## Oat groat metabolites (positive-ion LC-MS) under 250 versus 0 kg/ha applied nitrogen, Herefordshire field trial 2014

Winter oat cultivars Balado, Gerald, Mascani and Tardis were grown at Rosemaund, Herefordshire, in 2014. The plots received no fertiliser nitrogen or 250 kg N/ha of ammonium nitrate, split over three spring stages. Residual soil nitrogen was low at this site. Milled groats were extracted in aqueous methanol and analysed by reverse-phase UHPLC-Orbitrap MS in positive ion mode.

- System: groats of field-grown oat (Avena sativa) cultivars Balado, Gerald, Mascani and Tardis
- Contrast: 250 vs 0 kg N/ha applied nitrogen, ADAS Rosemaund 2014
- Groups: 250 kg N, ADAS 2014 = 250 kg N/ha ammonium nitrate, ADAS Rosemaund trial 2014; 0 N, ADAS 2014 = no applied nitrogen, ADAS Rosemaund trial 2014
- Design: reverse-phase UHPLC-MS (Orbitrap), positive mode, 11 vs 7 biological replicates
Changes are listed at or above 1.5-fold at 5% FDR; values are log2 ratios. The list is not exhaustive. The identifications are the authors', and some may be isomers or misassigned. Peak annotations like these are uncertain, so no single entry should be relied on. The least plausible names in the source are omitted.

Of 65 compounds compared, 12 were higher and 8 lower in “250 kg N, ADAS 2014” than in “0 N, ADAS 2014”.

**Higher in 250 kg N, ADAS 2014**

| compound | log2 fold change | same direction in |
| --- | --- | --- |
| LPC 18:0 | +3.6 | 11/11 |
| LPE 18:1 | +2.7 | 11/11 |
| LPE 16:0 | +2.5 | 11/11 |
| LPC 18:1 | +1.9 | 10/11 |
| LPC 16:0 | +1.8 | 11/11 |
| Tryptophan | +1.7 | 11/11 |
| LPE 18:2 | +1.7 | 11/11 |
| LPC 18:2 | +1.5 | 11/11 |
| MG 16:0 | +1.1 | 10/11 |
| LPC 18:3 | +1.0 | 11/11 |
| Glutathione | +0.9 | 10/11 |
| Asparagine | +0.6 | 9/11 |

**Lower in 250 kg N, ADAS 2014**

| compound | log2 fold change | same direction in |
| --- | --- | --- |
| Avenanthramide H | -1.4 | 11/11 |
| Avenanthramide E | -1.2 | 11/11 |
| Avenanthramide G | -1.1 | 10/11 |
| Avenanthramide K | -1.0 | 11/11 |
| Avenanthramide B | -0.9 | 11/11 |
| Avenanthramide N | -0.7 | 11/11 |
| Avenanthramide A | -0.6 | 11/11 |
| Avenanthramide C | -0.6 | 11/11 |

Lysophospholipids dominate the increases, with stearoyl lysophosphatidylcholine rising most, and tryptophan, glutathione and asparagine also rise. Eight avenanthramides all decrease by roughly 1.6- to 2.6-fold.